## Guanine (entries 1 to 266 of 533)

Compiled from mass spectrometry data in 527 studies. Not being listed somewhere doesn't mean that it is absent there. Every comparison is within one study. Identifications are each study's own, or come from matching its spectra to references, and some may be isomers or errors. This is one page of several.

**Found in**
* feces (Mus musculus) | 43 studies
* feces (Homo sapiens) | 32 studies
* liver (Mus musculus) | 18 studies
* cecal contents (Mus musculus) | 11 studies
* urine (Homo sapiens) | 7 studies
* colon contents (Mus musculus) | 7 studies
* cultured cells (Staphylococcus aureus) | 7 studies
* rumen fluid (Bos taurus) | 6 studies
* intestinal contents (Mus musculus) | 6 studies
* heart (Mus musculus) | 6 studies
* brain (Mus musculus) | 6 studies
* blood serum (Mus musculus) | 6 studies
* blood serum (Homo sapiens) | 5 studies
* cultured cells (Escherichia coli) | 4 studies
* cecal contents (Gallus gallus) | 4 studies
* leaf (Arabidopsis thaliana) | 3 studies
* saliva (Homo sapiens) | 3 studies
* breast milk (Homo sapiens) | 3 studies
* cerebral cortex (Mus musculus) | 3 studies
* blood plasma (Mus musculus) | 3 studies
* cecal contents (Rattus norvegicus) | 3 studies
* feces (Rattus norvegicus) | 3 studies
* liver (Rattus norvegicus) | 3 studies
* leaf (Solanum lycopersicum) | 3 studies
* blood serum (Sus scrofa) | 3 studies
* bloodstream form (Trypanosoma brucei) | 3 studies
* leaf (Arabidopsis thaliana with Pseudomonas syringae) | 2 studies
* feces (Bos taurus) | 2 studies
* rectal contents (Bos taurus) | 2 studies
* cultured cells (Chlamydomonas reinhardtii) | 2 studies
* larva (Danio rerio) | 2 studies
* liver (Eleutheronema tetradactylum) | 2 studies
* root (Glycine max) | 2 studies
* HEK293 cells (Homo sapiens) | 2 studies
* MDA-MB-231 cells (Homo sapiens) | 2 studies
* HepG2 cells (Homo sapiens) | 2 studies
* AGS cells (Homo sapiens) | 2 studies
* sputum (Homo sapiens) | 2 studies
* THP-1 cells (Homo sapiens) | 2 studies
* cultured cells (Klebsiella pneumoniae) | 2 studies
* intestinal contents (Larimichthys crocea) | 2 studies
* root (Medicago sativa) | 2 studies
* lung (Mus musculus) | 2 studies
* colon (Mus musculus) | 2 studies
* tumor-associated macrophages (Mus musculus) | 2 studies
* skeletal muscle (Mus musculus) | 2 studies
* liver tumor (Mus musculus) | 2 studies
* quadriceps muscle (Mus musculus) | 2 studies
* leaf (Nicotiana tabacum) | 2 studies
* liver (Oncorhynchus mykiss) | 2 studies
* grain (Oryza sativa) | 2 studies
* cultured cells (Saccharomyces cerevisiae) | 2 studies
* cultured cells (Salmonella enterica) | 2 studies
* cultured cells (Streptococcus pneumoniae) | 2 studies
* heart (Sus scrofa) | 2 studies
* blood plasma (Sus scrofa) | 2 studies
* feces (Sus scrofa) | 2 studies
* soil (microbial community) | 2 studies
* agricultural soil (microbial community) | 2 studies
* cultured cells (Acidithiobacillus ferrooxidans) | 1 study
* coral fragment (Acropora digitifera) | 1 study
* intestinal contents (Acrossocheilus fasciatus) | 1 study
* salivary gland (Aedes aegypti) | 1 study
* skin (Ahaetulla prasina) | 1 study
* cultured cells (Alexandrium pacificum) | 1 study
* leaf (Amaranthus caudatus) | 1 study
* seed (Amaranthus caudatus) | 1 study
* seed (Amaranthus cruentus) | 1 study
* seed (Amaranthus hypochondriacus) | 1 study
* feces (Andrias davidianus) | 1 study
* larva (Anisakis simplex) | 1 study
* embryo (Anopheles gambiae) | 1 study
* hindgut (Apis mellifera) | 1 study
* abdomen (Apis mellifera) | 1 study
* hemolymph (Apis mellifera) | 1 study
* body wall (Apostichopus japonicus) | 1 study
* liver (Aquarana catesbeiana) | 1 study
* leaf (Arabidopsis lyrata) | 1 study
* whole plant (Arabidopsis thaliana) | 1 study
* cell suspension culture (Arabidopsis thaliana) | 1 study
* leaf (Arachis hypogaea) | 1 study
* fruiting body (Auricularia heimuer) | 1 study
* cultured cells (Auxenochlorella pyrenoidosa) | 1 study
* coelomic fluid (Azumapecten farreri) | 1 study
* cultured cells (Bacteria) | 1 study
* taproot (Beta vulgaris) | 1 study
* midgut (Bombyx mori) | 1 study
* whole organism (Bombyx mori) | 1 study
* rumen fluid (Bos grunniens) | 1 study
* milk (Bos grunniens) | 1 study
* jejunum (Bos grunniens) | 1 study
* jejunum (Bos grunniens with Escherichia coli) | 1 study
* jejunum (Bos grunniens with Escherichia coli with Pediococcus pentosaceus) | 1 study
* blood serum (Bos taurus) | 1 study
* milk (Bos taurus) | 1 study
* MDBK cells (Bos taurus) | 1 study
* jejunal contents (Bos taurus) | 1 study
* colostrum (Bos taurus) | 1 study
* mammary gland (Bos taurus) | 1 study
* mesophyll cells (Brassica napus) | 1 study
* guard cells (Brassica napus) | 1 study
* venom (Bungarus multicinctus) | 1 study
* leaf (Camellia sinensis) | 1 study
* milk (Camelus bactrianus) | 1 study
* ovary (Canis lupus familiaris) | 1 study
* blood serum (Canis lupus familiaris) | 1 study
* skeletal muscle (Capra hircus) | 1 study
* rectal contents (Capra hircus) | 1 study
* milk (Capra hircus) | 1 study
* feces (Capra hircus) | 1 study
* shoot apical meristem (Carica papaya) | 1 study
* feces (Cervus elaphus) | 1 study
* antler tip mesenchyme (Cervus nippon) | 1 study
* cultured cells (Chaetoceros affinis) | 1 study
* leaf (Chimonobambusa quadrangularis) | 1 study
* cultured cells (Chlorella sp.) | 1 study
* cultured cells (Chromochloris zofingiensis) | 1 study
* fruit pith (Citrus reticulata) | 1 study
* pistil (Clematis) | 1 study
* cultured cells (Comamonas testosteroni) | 1 study
* cultured cells (Coscinodiscus granii) | 1 study
* cultured cells (Coscinodiscus granii with Lagenisma coscinodisci) | 1 study
* CHO cells (Cricetulus griseus) | 1 study
* intestinal contents (Cyprinus carpio) | 1 study
* venom (Daboia siamensis) | 1 study
* xylem (Dalbergia odorifera) | 1 study
* larva (Danio rerio with Streptococcus pneumoniae) | 1 study
* mycelium (Diaporthe nobilis with Bacillus velezensis) | 1 study
* bulbil (Dioscorea polystachya) | 1 study
* carcass (Drosophila melanogaster) | 1 study
* hemolymph (Drosophila melanogaster) | 1 study
* gut (Eisenia fetida) | 1 study
* brain (Eleutheronema tetradactylum) | 1 study
* intestine (Eleutheronema tetradactylum) | 1 study
* biofilm (Enterococcus faecalis) | 1 study
* cultured cells (Enterococcus faecalis) | 1 study
* epidermis (Epinephelus fuscoguttatus x Epinephelus lanceolatus) | 1 study
* milk (Equus caballus) | 1 study
* cultured cells (Euglena gracilis) | 1 study
* blood serum (Felis catus) | 1 study
* feces (Felis catus) | 1 study
* root (Fragaria x ananassa) | 1 study
* mycelium (Fusarium oxysporum) | 1 study
* intestinal contents (Gallus gallus) | 1 study
* blood serum (Gallus gallus) | 1 study
* liver (Gallus gallus) | 1 study
* tuber (Gastrodia elata with Heyndrickxia coagulans) | 1 study
* cultured cells (Gephyrocapsa oceanica) | 1 study
* fermented soybean (Glycine max) | 1 study
* leaf (Glycine max) | 1 study
* seed (Glycine max) | 1 study
* stem (Glycine max) | 1 study
* cultured cells (Hannaella zeae) | 1 study
* cultured cells (Helicobacter pylori) | 1 study
* liver (Homo sapiens) | 1 study
* heart (Homo sapiens) | 1 study
* HL-60 cells (Homo sapiens) | 1 study
* carotid atherosclerotic plaque (Homo sapiens) | 1 study
* NCI-H2452 cells (Homo sapiens) | 1 study
* bronchoalveolar lavage fluid (Homo sapiens with Mycoplasma pneumoniae) | 1 study
* vaginal secretion (Homo sapiens) | 1 study
* vagina (Homo sapiens) | 1 study
* brain organoids (Homo sapiens) | 1 study
* Huh7 cells (Homo sapiens) | 1 study
* H1792 cells (Homo sapiens) | 1 study
* colostrum (Homo sapiens) | 1 study
* HK-2 cells (Homo sapiens) | 1 study
* U2OS cells (Homo sapiens) | 1 study
* A549 cells (Homo sapiens) | 1 study
* dried blood spot (Homo sapiens) | 1 study
* stomach (Homo sapiens) | 1 study
* diabetic foot ulcer (Homo sapiens with Staphylococcus aureus) | 1 study
* THLE-2 cells (Homo sapiens) | 1 study
* left atrial appendage (Homo sapiens) | 1 study
* seminal plasma (Homo sapiens) | 1 study
* pluripotent stem cells (Homo sapiens) | 1 study
* definitive endoderm (Homo sapiens) | 1 study
* kidney (Homo sapiens) | 1 study
* podocytes (Homo sapiens) | 1 study
* AGS cells (Homo sapiens with Helicobacter pylori) | 1 study
* AGS cells (Homo sapiens with Helicobacter pylori with Latilactobacillus sakei) | 1 study
* colon (Homo sapiens) | 1 study
* A2780/DDP cells (Homo sapiens) | 1 study
* breast (Homo sapiens) | 1 study
* bronchial epithelial lining fluid (Homo sapiens) | 1 study
* Ramos cells (Homo sapiens) | 1 study
* B cells (Homo sapiens) | 1 study
* B cells (Homo sapiens with Human gammaherpesvirus 4) | 1 study
* PC-3M cells (Homo sapiens) | 1 study
* ciPTEC cells (Homo sapiens) | 1 study
* skin (Homo sapiens) | 1 study
* HEK293T cells (Homo sapiens) | 1 study
* patient-derived xenograft tumor (Homo sapiens with Mus musculus) | 1 study
* breast tumor (Homo sapiens) | 1 study
* meconium (Homo sapiens) | 1 study
* leukocytes (Homo sapiens) | 1 study
* MIA PaCa-2 cells (Homo sapiens) | 1 study
* oropharynx (Homo sapiens) | 1 study
* SCC13 cells (Homo sapiens) | 1 study
* semen (Homo sapiens) | 1 study
* MCF-7 cells (Homo sapiens) | 1 study
* HSC-3 cells (Homo sapiens) | 1 study
* ciPTEC-14.4 cells (Homo sapiens) | 1 study
* NCI-H295R cells (Homo sapiens) | 1 study
* glioblastoma xenograft (Homo sapiens with Mus musculus) | 1 study
* blood plasma (Homo sapiens) | 1 study
* nasal mucus (Homo sapiens) | 1 study
* H9 embryonic stem cells (Homo sapiens) | 1 study
* regulatory T cells (Homo sapiens) | 1 study
* ascending aorta (Homo sapiens) | 1 study
* colorectum (Homo sapiens) | 1 study
* OVCAR-8 cells (Homo sapiens) | 1 study
* 786-O cells (Homo sapiens) | 1 study
* pancreas (Homo sapiens) | 1 study
* Panc 10.05 cells (Homo sapiens) | 1 study
* ISE6 cells (Ixodes scapularis with Anaplasma phagocytophilum) | 1 study
* cultured cells (Komagataella phaffii) | 1 study
* shoot (Lavandula angustifolia) | 1 study
* promastigotes (Leishmania lainsoni) | 1 study
* axenic amastigotes (Leishmania lainsoni) | 1 study
* hemolymph plasma (Litopenaeus vannamei with Vibrio parahaemolyticus) | 1 study
* bud (Lycium barbarum) | 1 study
* forewing (Lycorma delicatula) | 1 study
* anterior insular cortex (Macaca fascicularis) | 1 study
* parietal cortex (Macaca fascicularis) | 1 study
* primary visual cortex (Macaca fascicularis) | 1 study
* flower bud (Malus domestica) | 1 study
* seed (Medicago truncatula) | 1 study
* cultured cells (Micromonas pusilla) | 1 study
* venom (Micrurus spixii) | 1 study
* chondrocytes (Mus musculus) | 1 study
* feces (Mus musculus with Romboutsia ilealis) | 1 study
* B16 cells (Mus musculus) | 1 study
* heart left ventricle (Mus musculus) | 1 study
* feces (Mus musculus with Rhizopus microsporus) | 1 study
* hepatocellular carcinoma (Mus musculus) | 1 study
* BV-2 cells (Mus musculus) | 1 study
* frontal lobe (Mus musculus) | 1 study
* feces (Mus musculus with Limosilactobacillus fermentum) | 1 study
* hippocampus (Mus musculus) | 1 study
* 4T1 tumor (Mus musculus) | 1 study
* MSIE cells (Mus musculus) | 1 study
* gastrocnemius muscle (Mus musculus) | 1 study
* MC3T3-E1 cells (Mus musculus) | 1 study
* colorectal tumor (Mus musculus) | 1 study
* J2 macrophages (Mus musculus) | 1 study
* J2 macrophages (Mus musculus with Cowpox virus) | 1 study
* intestinal contents (Mus musculus with Escherichia coli) | 1 study
* stomach (Mus musculus) | 1 study
* NIH-3T3 cells (Mus musculus) | 1 study
* heart ventricle (Mus musculus) | 1 study
* lens (Mus musculus) | 1 study
* lens fiber cells (Mus musculus) | 1 study
* epididymal white adipose tissue (Mus musculus) | 1 study
* visceral white adipose tissue (Mus musculus) | 1 study
* embryonic stem cells (Mus musculus) | 1 study
* prostate (Mus musculus) | 1 study
* placenta (Mus musculus) | 1 study
* fetal serum (Mus musculus) | 1 study
* bone marrow-derived macrophages (Mus musculus) | 1 study
* venom (Naja kaouthia) | 1 study
* leaf (Nicotiana benthamiana) | 1 study
* root (Nicotiana tabacum) | 1 study
* cultured cells (Nostoc sp.) | 1 study
* venom (Ophiophagus hannah) | 1 study
* blood serum (Oreochromis niloticus) | 1 study